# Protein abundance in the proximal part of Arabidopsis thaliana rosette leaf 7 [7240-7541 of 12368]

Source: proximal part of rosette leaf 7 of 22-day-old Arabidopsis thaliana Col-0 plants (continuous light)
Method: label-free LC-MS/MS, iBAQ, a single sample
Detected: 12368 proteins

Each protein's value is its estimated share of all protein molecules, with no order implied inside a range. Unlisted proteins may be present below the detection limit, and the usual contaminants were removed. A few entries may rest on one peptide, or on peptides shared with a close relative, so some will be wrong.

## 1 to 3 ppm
AAP19-2 (AP-1 complex subunit sigma-2) [O23685]; ABC4 (2-carboxy-1,4-naphthoquinone phytyltransferase, chloroplastic) [Q0WUA3]; ABCB21 (ABC transporter B family member 21) [Q9M1Q9]; ABCI12 (Protein ABCI12, chloroplastic) [Q944H2]; ACD6 (Protein ACCELERATED CELL DEATH 6) [Q8LPS2]; AEE9 (Probable acyl-activating enzyme 9) [Q9LPK6]; AFB2 (Protein AUXIN SIGNALING F-BOX 2) [Q9LW29]; ALA2 (Phospholipid-transporting ATPase 2) [P98205]; ALIS2 (Putative ALA-interacting subunit 2) [Q67YS6]; ALKBH1C (DNA N(6)-methyladenine demethylase ALKBH1C) [Q9LJH2]; ALMT5 (Aluminum-activated malate transporter 5) [Q93Z29]; APY6 (Probable apyrase 6) [O80612]; At1g02070 (PHD-type zinc finger plants domain-containing protein) [AT1G02070]; At1g02180 (Ferredoxin-like protein) [AT1G02180]; At1g02270 (Uncharacterized calcium-binding protein At1g02270) [O81916]; At1g05960 (ARM repeat superfamily protein) [AT1G05960].
At1g09440 (non-specific serine/threonine protein kinase) [AT1G09440]; At1g09520 ((thale cress) hypothetical protein) [AT1G09520]; At1g09910 (rhamnogalacturonan endolyase) [AT1G09910]; At1g12200 (Flavin-containing monooxygenase FMO GS-OX-like 2) [Q9FWW9]; At1g15280 (Uncharacterized protein At1g15280) [AT1G15280]; At1g15810 (Small ribosomal subunit protein uS15c) [AT1G15810]; AT1G18680; At1g21370 ((thale cress) hypothetical protein) [AT1G21370]; At1g24147 (Transmembrane protein) [AT1G24147]; At1g28570 (GDSL esterase/lipase At1g28570) [Q9FXJ1]; At1g29120 (DUF676 domain-containing protein) [AT1G29120]; At1g29220 (Transcriptional regulator family protein) [AT1G29220]; At1g30070 (Calcyclin-binding protein) [AT1G30070]; At1g30300 ((thale cress) hypothetical protein) [AT1G30300]; At1g30570 (Probable receptor-like protein kinase At1g30570) [Q9SA72]; At1g31840 (Putative pentatricopeptide repeat-containing protein At1g31840) [Q9C6S6].
At1g32360 (Zinc finger CCCH domain-containing protein 12) [Q9LQM3]; At1g33230 (TMPIT-like protein) [AT1G33230]; AT1G42470; At1g44960 (SNARE associated Golgi protein family) [AT1G44960]; At1g49470 (At1g49470) [AT1G49470]; At1g50140 (P-loop containing nucleoside triphosphate hydrolases superfamily protein) [AT1G50140]; At1g50570 (At1g50570) [AT1G50570]; At1g50910 (Uncharacterized protein At1g50910) [AT1G50910]; At1g51540 (At1g51540) [AT1G51540]; At1g55830 ((thale cress) hypothetical protein) [AT1G55830]; At1g56220 (Dormancy-associated protein homolog 3) [Q8LD26]; At1g58060 (DExH-box ATP-dependent RNA helicase DExH7, chloroplastic) [F4I9Q5]; At1g63310 (Uncharacterized protein At1g63310) [AT1G63310]; At1g64890 (Probable folate-biopterin transporter 7) [Q9XIQ7]; At1g69680 ((thale cress) hypothetical protein) [AT1G69680]; At1g71780 (WD repeat protein) [AT1G71780].
At1g72410 (COP1-interacting protein-like protein) [AT1G72410]; At1g72500 (Inter alpha-trypsin inhibitor, heavy chain-like protein) [AT1G72500]; At1g73200 (SMP-LTD domain-containing protein) [AT1G73200]; At1g73350 (Ankyrin repeat protein) [AT1G73350]; At1g73460 (Uncharacterized protein At1g73460) [AT1G73460]; At1g73620 (Pathogenesis-related thaumatin superfamily protein) [AT1G73620]; AT1G74730; At1g75420 (UDP-Glycosyltransferase superfamily protein) [AT1G75420]; At1g77700 (Pathogenesis-related thaumatin superfamily protein) [AT1G77700]; At1g79740 (F20B17.17) [AT1G79740]; At2g04940 (Phospholipid scramblase) [AT2G04940]; At2g07020 (RING-type E3 ubiquitin transferase) [AT2G07020]; At2g15220 (Plant basic secretory protein (BSP) family protein) [AT2G15220]; At2g15240 (At2g15240/F15A23.2) [AT2G15240]; At2g19340 (Uncharacterized protein At2g19340) [AT2G19340]; At2g19880 (ceramide glucosyltransferase) [AT2G19880].
At2g20060 (Large ribosomal subunit protein uL4m) [AT2G20060]; At2g21590 (Probable glucose-1-phosphate adenylyltransferase large subunit, chloroplastic) [Q9SIK1]; At2g36430 ((thale cress) hypothetical protein) [AT2G36430]; At2g36630 (Sulfite exporter TauE/SafE family protein 4) [Q8S9J0]; At2g40800 ((thale cress) hypothetical protein) [AT2G40800]; At2g45250 (Uncharacterized protein At2g45250) [AT2G45250]; At2g45260 (Myosin-4 protein (DUF641)) [AT2G45260]; At2g46320 (Mitochondrial substrate carrier family protein) [AT2G46320]; At3g03060 (AAA+ ATPase domain-containing protein) [AT3G03060]; At3g03090 (D-xylose-proton symporter-like 1) [Q8L6Z8]; At3g03940 (Putative casein kinase) [AT3G03940]; At3g06610 (DNA-binding enhancer protein-like protein) [AT3G06610]; At3g08860 (Alanine--glyoxylate aminotransferase 2 homolog 3, mitochondrial) [Q9SR86]; At3g08910 (J domain-containing protein) [AT3G08910]; At3g09100 (mRNA guanylyltransferase) [AT3G09100]; At3g09470 (UNC93-like protein 3) [Q94AA1].
At3g10210 ((thale cress) hypothetical protein) [AT3G10210]; AT3G11950; At3g12370 (Large ribosomal subunit protein uL10c) [AT3G12370]; At3g12640 (RNA binding (RRM/RBD/RNP motifs) family protein) [AT3G12640]; AT3G13670; At3g15350 (AT3g15350/K7L4_15) [AT3G15350]; At3g18230 (Uncharacterized protein At3g18230) [AT3G18230]; At3g19950 (E3 ubiquitin-protein ligase RING1-like) [Q8LPN7]; At3g20080 (CYP705A15) [AT3G20080]; At3g25840 (Protein kinase like protein) [AT3G25840]; At3g25940 (DNA-directed RNA polymerase subunit) [AT3G25940]; At3g27180 (At3g27180) [AT3G27180]; At3g27325 (GPI inositol-deacylase) [AT3G27325]; At3g29635 (Anthocyanin acyltransferase-like protein) [AT3G29635]; At3g47610 ((thale cress) hypothetical protein) [AT3G47610]; AT3G48050.
At3g50560 (AT3g50560/T20E23_160) [AT3G50560]; At3g50690 (Acidic leucine-rich nuclear phosphoprotein 32-related protein) [Q9SCQ7]; At3g51750 (Uncharacterized protein) [AT3G51750]; At3g56410 (Uncharacterized protein) [AT3G56410]; At3g57340 (J domain-containing protein) [AT3G57340]; At3g59040 (Pentatricopeptide repeat-containing protein At3g59040) [Q9LYT2]; At3g62140 (FAM192A/Fyv6 N-terminal domain-containing protein) [AT3G62140]; At3g63390 (Uncharacterized protein At3g63390) [AT3G63390]; At4g01090 (AT4G01090 protein) [AT4G01090]; At4g07950 (DNA-directed RNA polymerase subunit) [AT4G07950]; At4g08630 (Fas-binding factor-like protein) [AT4G08630]; At4g13730 (Ypt/Rab-GAP domain of gyp1p superfamily protein) [AT4G13730]; At4g15790 (Uncharacterized protein) [AT4G15790]; At4g15955 (Alpha/beta-Hydrolases superfamily protein) [AT4G15955]; At4g17070 (PPIase cyclophilin-type domain-containing protein) [AT4G17070]; At4g22758 (Uncharacterized protein At4g22758) [Q56XJ7].
At4g25870 (At4g25870) [AT4G25870]; At4g30060 ((thale cress) hypothetical protein) [AT4G30060]; At4g31460 (Large ribosomal subunit protein bL28m) [AT4G31460]; At4g31560 (HCF153) [AT4G31560]; At4g31860 (Probable protein phosphatase 2C 60) [Q9SZ53]; At4g38370 (Phosphoglycerate mutase family protein) [AT4G38370]; At4g38640 (Choline transporter-like protein) [AT4G38640]; At4g38670 (Thaumatin-like protein) [AT4G38670]; At5g02130 (Tetratricopeptide repeat (TPR)-like superfamily protein) [AT5G02130]; At5g02590 (Tetratricopeptide repeat (TPR)-like superfamily protein) [AT5G02590]; At5g04550 ((thale cress) hypothetical protein) [AT5G04550]; At5g05360 (At5g05360) [AT5G05360]; At5g09450 (Pentatricopeptide repeat-containing protein At5g09450, mitochondrial) [Q94B59]; AT5G11850; At5g11970 (ABC family ABC transporter, putative (DUF3511)) [AT5G11970]; At5g14050 (U3 small nucleolar RNA-associated protein 18 homolog) [Q9FMU5].
At5g17840 ((thale cress) hypothetical protein) [AT5G17840]; At5g18850 (Low-density receptor-like protein) [AT5G18850]; At5g18950 (Pentatricopeptide repeat-containing protein At5g18950) [Q8GYM2]; At5g19590 ((thale cress) hypothetical protein) [AT5G19590]; At5g23340 ((thale cress) hypothetical protein) [AT5G23340]; At5g25080 (Nuclear nucleic acid-binding protein C1D) [AT5G25080]; At5g27760 ((thale cress) hypothetical protein) [AT5G27760]; At5g42660 (TOD1/MUCI70 glycosyltransferase-like domain-containing protein) [AT5G42660]; AT5G43400; At5g44290 (Protein kinase domain-containing protein) [AT5G44290]; At5g44450 (Alpha N-terminal protein methyltransferase 1) [Q5PP70]; AT5G45470; AT5G45480; AT5G46190; At5g50110 ((thale cress) hypothetical protein) [AT5G50110]; At5g51840 (RAB6-interacting golgin) [AT5G51840].
At5g53540 (AAA+ ATPase domain-containing protein) [AT5G53540]; At5g54830 (Cytochrome b561, DM13 and DOMON domain-containing protein At5g54830) [Q9FFU6]; At5g55640 ((thale cress) hypothetical protein) [AT5G55640]; At5g58020 ((thale cress) hypothetical protein) [AT5G58020]; At5g59680 (Probable LRR receptor-like serine/threonine-protein kinase At5g59680) [Q9FN93]; At5g61540 (Probable isoaspartyl peptidase/L-asparaginase 3) [Q56W64]; At5g64730 (WD repeat domain-containing protein 83) [AT5G64730]; ATEXO70E1 [AT3G29400]; ATG16 (Autophagy-related protein 16) [Q6NNP0]; ATILP1 [AT1G17210]; ATL48 (RING-H2 finger protein ATL48) [Q7X843]; B3GALT7 (Beta-1,3-galactosyltransferase 7) [Q6NQB7]; BGAL12 (Beta-galactosidase 12) [Q9SCV0]; BGLU33 (Beta-glucosidase 33) [O48779]; BHLH3 (Transcription factor bHLH3) [O23487]; BLH4 (BEL1-like homeodomain protein 4) [Q94KL5].
BRIZ1 (BRAP2 RING ZnF UBP domain-containing protein 1) [E5KGE0]; BRM (ATP-dependent helicase BRM) [Q6EVK6]; BZR2 (Protein BRASSINAZOLE-RESISTANT 2) [Q9LN63]; CESA2 (Cellulose synthase A catalytic subunit 2 [UDP-forming]) [O48947]; CESA4 (Cellulose synthase A catalytic subunit 4 [UDP-forming]) [Q84JA6]; CFM2 (CRM-domain containing factor CFM2, chloroplastic) [Q8L7C2]; CLT3 (Protein CLT3, chloroplastic) [Q8RWL5]; COP10 (Constitutive photomorphogenesis protein 10) [Q9LJD7]; CPK31 (Calcium-dependent protein kinase 31) [Q9S9V0]; CPK7 (Calcium-dependent protein kinase 7) [Q38873]; CRK4 (CDPK-related kinase 4) [Q9FIM9]; CRK42 (Cysteine-rich receptor-like protein kinase 42) [Q9FNE1]; CRK45 (Cysteine-rich receptor-like protein kinase 45) [Q8GY82]; CRYD (Cryptochrome DASH, chloroplastic/mitochondrial) [Q84KJ5]; CST (Probable serine/threonine-protein kinase CST) [P27450]; CYP57 (Peptidyl-prolyl cis-trans isomerase CYP57) [Q6Q152].
CYP63 (Peptidyl-prolyl cis-trans isomerase CYP63) [Q9LY75]; CYP71B3 (Cytochrome P450 71B3) [O65785]; CYP95 (Peptidyl-prolyl cis-trans isomerase CYP95) [Q8RWY7]; DET2 (Steroid 5-alpha-reductase DET2) [Q38944]; DPL1 (Sphingosine-1-phosphate lyase) [Q9C509]; DRM3 (Probable inactive DNA (cytosine-5)-methyltransferase DRM3) [Q8H1E8]; DTX35 (Protein DETOXIFICATION 35) [F4JTB3]; ECA4 (Calcium-transporting ATPase 4, endoplasmic reticulum-type) [Q9XES1]; ECI1 (Enoyl-CoA delta isomerase 1, peroxisomal) [O04469]; ECT3 (YTH domain-containing protein ECT3) [F4K1Z0]; ELP6 (Elongator complex protein 6) [Q8L9Y2]; EML (Embryogenesis-like protein) [Q9M9H3]; ENAP1 (Trihelix transcription factor ENAP1) [Q8VZI9]; ETG1 (Mini-chromosome maintenance complex-binding protein) [Q501D5]; EXO84A (Exocyst complex component EXO84A) [F4I4B6]; FDM1 (Factor of DNA methylation 1) [Q9S9P3].
FIP2 (FH protein interacting protein FIP2) [Q9SE95]; FIPS5 (FIP1[V]-like protein) [F4KDH9]; GATA28 (GATA transcription factor 28) [Q8H1G0]; GC2 (Golgin candidate 2) [B0F9L7]; GEBP (GLABROUS1 enhancer-binding protein) [Q9ASZ1]; GG1 (Guanine nucleotide-binding protein subunit gamma 1) [Q9FDX9]; GINS2 (DNA replication complex GINS protein PSF2) [Q9C7A8]; GLCAT14A (Beta-glucuronosyltransferase GlcAT14A) [Q9FLD7]; GRIK2 (Serine/threonine-protein kinase GRIK2) [Q5HZ38]; GRP23 (Pentatricopeptide repeat-containing protein At1g10270) [Q9SY69]; HAB2 (Protein phosphatase 2C 7) [Q9LNP9]; HAG1 (Histone acetyltransferase GCN5) [Q9AR19]; HST1 (Protein HASTY 1) [Q0WP44]; IAN12 (Immune-associated nucleotide-binding protein 12) [Q9T0F3]; IP5P6 (Type IV inositol polyphosphate 5-phosphatase 6) [Q9LR47]; IQD32 (Protein IQ-DOMAIN 32) [Q9FXI5].
IRX10L (Probable beta-1,4-xylosyltransferase IRX10L) [Q940Q8]; IRX7 (Probable glucuronoxylan glucuronosyltransferase IRX7) [Q9ZUV3]; IYO (Transcriptional elongation regulator MINIYO) [Q8GYU3]; KCS2 (3-ketoacyl-CoA synthase 2) [Q5XEP9]; LCR19 (Defensin-like protein 183) [P82733]; LDL1 (Lysine-specific histone demethylase 1 homolog 1) [Q8VXV7]; LUG (Transcriptional corepressor LEUNIG) [Q9FUY2]; LYK4 (LysM domain receptor-like kinase 4) [O64825]; MAK3 (N-alpha-acetyltransferase MAK3) [O80438]; MAP65-7 (65-kDa microtubule-associated protein 7) [Q8L836]; MCM5 (DNA replication licensing factor MCM5) [O80786]; MED14 (Mediator of RNA polymerase II transcription subunit 14) [Q9SR02]; MED25 (Mediator of RNA polymerase II transcription subunit 25) [Q7XYY2]; MEMB11 (Membrin-11) [Q9SJL6]; MICU (Calcium uptake protein, mitochondrial) [Q9SZ45]; MO1 (Monooxygenase 1) [O81815].
MPK15 (Mitogen-activated protein kinase 15) [Q9C9U4]; MPP10 (M phase phosphoprotein 10) [Q9FJY5]; MTP1 (Metal tolerance protein 1) [Q9ZT63]; MTPC4 (Metal tolerance protein C4) [Q8H1G3]; MUR3 (Xyloglucan galactosyltransferase MUR3) [Q7XJ98]; NAC052 (NAC domain containing protein 52) [Q9SQY0]; NAGS1 (Probable amino-acid acetyltransferase NAGS1, chloroplastic) [Q84JF4]; NPC4 (Non-specific phospholipase C4) [Q9SRQ7]; NRPA1 (DNA-directed RNA polymerase I subunit 1) [Q9SVY0]; PAC (Protein PALE CRESS, chloroplastic) [Q39089]; PAE9 (Pectin acetylesterase 9) [B9DFR3]; PAH1 (Phosphatidate phosphatase PAH1) [Q9SF47]; PCMP-E98 (Pentatricopeptide repeat-containing protein At4g39952, mitochondrial) [Q3E9N1]; PCMP-H28 (Pentatricopeptide repeat-containing protein At4g21065) [A8MQA3]; PCMP-H33 (Pentatricopeptide repeat-containing protein At2g29760, chloroplastic) [O82380]; PCMP-H89 (Putative pentatricopeptide repeat-containing protein At5g13230, mitochondrial) [Q9LYV3].
PDLP7 (Plasmodesmata-located protein 7) [Q0WPN8]; PDP1 (PWWP domain-containing protein 1) [F4K4D6]; PER59 (Peroxidase 59) [Q39034]; PHR1 (Protein PHOSPHATE STARVATION RESPONSE 1) [Q94CL7]; PLA1 (Phospholipase A I) [F4HX15]; PPRD2 (Polyprenal reductase 2) [Q9SI62]; PRA1E (PRA1 family protein E) [Q9FRR1]; PRE5 (Transcription factor PRE5) [Q9LJX1]; PRK4 (Pollen receptor-like kinase 4) [Q9LJY0]; PRN2 (Pirin-like protein 2) [Q9ZW82]; PRP40C (Pre-mRNA-processing protein 40C) [Q9LT25]; PUMP4 (Mitochondrial uncoupling protein 4) [Q9SB52]; RAF20 (RAF-like serine/threonine-protein kinase 20) [Q9SAJ2]; RBL18 (Rhomboid-like protein 18) [Q8RXQ2]; RDL5 [AT1G59124]; RFC1 (Replication factor C subunit 1) [Q9C587].
RFK1 (Probable LRR receptor-like serine/threonine-protein kinase At1g29720) [Q9ASQ6]; RH28 (DEAD-box ATP-dependent RNA helicase 28) [Q9ZRZ8]; RH30 (DEAD-box ATP-dependent RNA helicase 30) [Q8W4R3]; RPL12A (Large ribosomal subunit protein uL11z) [P50883]; RPP13 (Disease resistance protein RPP13) [Q9M667]; RRP41 (Exosome complex component RRP41 homolog) [Q9SP08]; RSA1 (Protein SHORT ROOT IN SALT MEDIUM 1) [F4IS91]; S8H (Scopoletin 8-hydroxylase) [Q9LE86]; SAC4 (Phosphoinositide phosphatase SAC4) [Q7XZU1]; SCAR4 (Protein SCAR4) [Q5XPJ6]; SCC3 (Sister-chromatid cohesion protein 3) [O82265]; SEC61G3 (Protein transport protein Sec61 subunit gamma-3) [Q9SMP2]; SIZ1 (E3 SUMO-protein ligase SIZ1) [Q680Q4]; SKIP16 (F-box protein SKIP16) [Q9LND7]; SL1 (Protein SEEDLING LETHAL 1, chloroplastic) [Q9SJ50]; SMXL2 (Protein SMAX1-LIKE 2) [Q9M0C5].
SSP5 [AT5G11860]; STP13 (Sugar transport protein 13) [Q94AZ2]; STR7 (Rhodanese-like domain-containing protein 7) [Q1JPN0]; SUGTL3 (Sugar transporter ERD6-like 2) [Q4F7G0]; SVP (MADS-box protein SVP) [Q9FVC1]; SYP81 (Syntaxin-81) [P59277]; TAF9 (Transcription initiation factor TFIID subunit 9) [Q9SYH2]; TBL16 (Protein trichome birefringence-like 16) [F4K5L5]; TBL25 (Protein trichome birefringence-like 25) [Q84JH9]; TCP14 (Transcription factor TCP14) [Q93Z00]; TCP24 (Transcription factor TCP24) [Q9C758]; THO1 (THO complex subunit 1) [Q93VM9]; THO7B (THO complex subunit 7B) [Q9M8T6]; TIM14-2 (Mitochondrial import inner membrane translocase subunit TIM14-2) [Q9SF33]; TOL4 (TOM1-like protein 4) [Q6NQK0]; TTL3 (Inactive TPR repeat-containing thioredoxin TTL3) [Q9SIN1].
UBA2B (UBP1-associated protein 2B) [O80678]; UBC23 (Probable ubiquitin-conjugating enzyme E2 23) [Q9ZVX1]; UBP26 (Ubiquitin carboxyl-terminal hydrolase 26) [Q9SCJ9]; UGT71D1 (UDP-glycosyltransferase 71D1) [O82383]; UGT89B1 (Flavonol 3-O-glucosyltransferase UGT89B1) [Q9C9B0]; UPL1 (E3 ubiquitin-protein ligase UPL1) [Q8GY23]; URGT1 (UDP-rhamnose/UDP-galactose transporter 1) [Q9SRE4]; VIP5 (Protein RTF1 homolog) [Q9C950]; VIR (Protein virilizer homolog) [F4J8G7]; VQ22 (VQ motif-containing protein 22) [Q9LIE6]; WSD1 (Wax ester synthase/diacylglycerol acyltransferase 1) [Q93ZR6]; XI-A (Myosin-7) [F4I5Q6]; XYN3 (Endo-1,4-beta-xylanase 3) [F4JG10]; YSL5 (Probable metal-nicotianamine transporter YSL5) [Q9LUN2].